Title: Penicillin G

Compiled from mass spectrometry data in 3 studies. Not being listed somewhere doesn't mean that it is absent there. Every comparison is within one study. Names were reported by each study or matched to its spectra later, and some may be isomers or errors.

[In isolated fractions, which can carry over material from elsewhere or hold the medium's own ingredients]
- HepG2 cells, culture medium (Homo sapiens) — 1 study
- HCE-T cells, culture medium (Homo sapiens) — 1 study
- HepaRG cells, culture medium (Homo sapiens) — 1 study
- hepatocytes, culture medium (Homo sapiens) — 1 study